## Malonyl-CoA

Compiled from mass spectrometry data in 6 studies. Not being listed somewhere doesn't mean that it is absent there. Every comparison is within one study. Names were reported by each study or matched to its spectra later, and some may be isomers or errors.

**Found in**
cultured cells (Escherichia coli) — 1 study
H1792 cells (Homo sapiens) — 1 study
A549 cells (Homo sapiens) — 1 study
A549 cells (Homo sapiens with Alphainfluenzavirus influenzae) — 1 study
bone marrow-derived dendritic cells (Mus musculus) — 1 study
heart ventricle (Mus musculus) — 1 study
liver (Rattus norvegicus) — 1 study

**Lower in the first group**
human A549 lung adenocarcinoma cells | influenza A H1N1 (WSN) infection vs mock | 1.6× (n=6)
LPS-stimulated bone marrow-derived dendritic cells of mice | creatine supplementation vs none, both LPS-stimulated in dialyzed-serum medium | 2.2× (n=3)
heart ventricle tissue of mice | high-fat diet vs chow, ob/ob at 10 months | 1.9× (n=10)